**2'-O-Methylcytidine**

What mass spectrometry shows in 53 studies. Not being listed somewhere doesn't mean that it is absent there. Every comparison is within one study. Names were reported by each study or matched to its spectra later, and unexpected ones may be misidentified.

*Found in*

blood plasma (Homo sapiens) [9 studies]
blood serum (Homo sapiens) [6 studies]
blood serum (Mus musculus) [6 studies]
urine (Homo sapiens) [3 studies]
feces (Homo sapiens) [2 studies]
breast milk (Homo sapiens) [2 studies]
liver (Mus musculus) [2 studies]
quadriceps muscle (Mus musculus) [2 studies]
brain (Mus musculus) [2 studies]
leaf (Amaranthus caudatus) [1 study]
leaf (Amaranthus cruentus) [1 study]
leaf (Amaranthus hypochondriacus) [1 study]
colostrum (Homo sapiens) [1 study]
Ramos cells (Homo sapiens) [1 study]
colorectal cancer organoids (Homo sapiens) [1 study]
PC-3M cells (Homo sapiens) [1 study]
skin (Homo sapiens) [1 study]
patient-derived xenograft tumor (Homo sapiens with Mus musculus) [1 study]
breast tumor (Homo sapiens) [1 study]
MCF-7 cells (Homo sapiens) [1 study]
MDA-MB-231 cells (Homo sapiens) [1 study]
glioblastoma xenograft (Homo sapiens with Mus musculus) [1 study]
pancreas (Homo sapiens) [1 study]
Panc 10.05 cells (Homo sapiens) [1 study]
ISE6 cells (Ixodes scapularis) [1 study]
ISE6 cells (Ixodes scapularis with Anaplasma phagocytophilum) [1 study]
ISE6 cells (Ixodes scapularis with Borrelia burgdorferi) [1 study]
ISE6 cells (Ixodes scapularis with Rickettsia buchneri) [1 study]
MSIE cells (Mus musculus) [1 study]
cecal contents (Mus musculus) [1 study]
blood plasma (Mus musculus) [1 study]
embryonic stem cells (Mus musculus) [1 study]
prostate (Mus musculus) [1 study]
placenta (Mus musculus) [1 study]
fetal serum (Mus musculus) [1 study]
cerebral cortex (Mus musculus) [1 study]
embryonic fibroblasts (Mus musculus) [1 study]
striatum (Mus musculus) [1 study]
feces (Mus musculus) [1 study]
grain (Oryza sativa) [1 study]
colon (Rattus norvegicus) [1 study]
cecal content (Rattus norvegicus) [1 study]
blood serum (Rattus norvegicus) [1 study]
cultured cells (Saccharomyces cerevisiae) [1 study]
blood serum (Sus scrofa) [1 study]
heart (Sus scrofa) [1 study]
leaf (Vitis vinifera) [1 study]

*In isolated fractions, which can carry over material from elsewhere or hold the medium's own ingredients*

Ect1/E6E7 cells, culture medium (Homo sapiens with Gardnerella vaginalis) [1 study]
End1/E6E7 cells, culture medium (Homo sapiens with Lactobacillus crispatus) [1 study]
VK2/E6E7 cells, culture medium (Homo sapiens with Lactobacillus crispatus) [1 study]
hepatocytes, culture medium (Homo sapiens) [1 study]
MSIE cells, culture medium (Mus musculus) [1 study]

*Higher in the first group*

antibiotic treatment vs untreated — feces of female C57BL/6J mice — 18x (n=8)
cultivar Hopi Red Dye vs Golden Giant — leaves of 2-month-old greenhouse-grown Amaranthus cruentus plants — 1.7x (n=3)
esca chlorotic leaves vs healthy vines — leaves of field-grown Vitis vinifera 'Malvasia Fina' vines — 1.5x (n=6)
Hi-MYC vs wild type, both on control diet — dorsolateral prostate lobes of 24-week-old FVB mice — 2.6x (n=6)
Hi-MYC vs wild type, both on high-fat diet — dorsolateral prostate lobes of 24-week-old FVB mice — 2.3x (n=6)

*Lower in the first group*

2 mM butyrate (2 days) vs untreated — immortalized mouse small intestinal epithelial (MSIE) cells — 1.6x (n=4)
acute wound edge day 1 vs unwounded skin — skin biopsies from the lower leg of older human adults — 2x (n=13)
acute wound edge day 7 vs unwounded skin — skin biopsies from the lower leg of older human adults — 1.6x (n=13)